== Root versus leaf metabolites of vegetative-stage Peucedanum praeruptorum ==

Peucedanum praeruptorum is a carrot-family plant whose roots are used medicinally for their coumarins, notably the praeruptorins. Roots and leaves were taken from garden-grown plants at the vegetative stage, before bolting. Both were profiled by untargeted liquid chromatography–mass spectrometry.

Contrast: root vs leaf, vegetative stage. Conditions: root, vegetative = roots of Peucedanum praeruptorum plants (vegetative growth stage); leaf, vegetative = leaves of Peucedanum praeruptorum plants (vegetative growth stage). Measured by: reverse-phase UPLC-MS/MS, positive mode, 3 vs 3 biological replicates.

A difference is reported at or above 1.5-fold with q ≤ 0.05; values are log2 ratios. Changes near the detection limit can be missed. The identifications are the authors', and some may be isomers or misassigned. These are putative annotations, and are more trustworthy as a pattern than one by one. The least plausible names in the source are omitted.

Of 38 compounds tested, 15 were higher and 8 lower in “root, vegetative” than in “leaf, vegetative”.

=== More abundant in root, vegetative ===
compound	log2_ratio	consistent_replicates
Glutathione disulfide	+6.1	3/3
Esculetin	+5.6	3/3
Histidine	+5.2	3/3
Arginine	+5.1	3/3
Xanthotoxol	+4.8	3/3
Syringic acid	+4.4	3/3
Glucose 1-phosphate	+4.1	3/3
Inosine	+3.8	3/3
AMP	+3.0	3/3
Methionine	+2.9	3/3
alpha-Linolenic acid	+2.9	3/3
Adenine	+2.2	3/3
2-Aminoadipic acid	+1.7	3/3
Pro-Leu	+1.6	3/3
Isoleucine	+1.4	3/3

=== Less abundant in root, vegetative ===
compound	log2_ratio	consistent_replicates
4-Hydroxycinnamic acid	-6.8	3/3
Peucedanol	-3.3	3/3
Trigonelline	-2.7	3/3
5'-Methylthioadenosine	-2.5	3/3
Psoralen	-2.4	3/3
Columbianetin	-2.4	3/3
Ferulic acid	-2.4	3/3
3,4-Dihydroxybenzaldehyde	-1.7	3/3

Roots are richer in free amino acids (histidine, arginine, methionine, isoleucine), in the purines inosine, AMP and adenine, and in glutathione disulfide.

Coumarins split between the organs. Esculetin and the furanocoumarin xanthotoxol are higher in root. Psoralen, columbianetin and peucedanol are higher in leaf, as are the hydroxycinnamic acids 4-hydroxycinnamic and ferulic acid.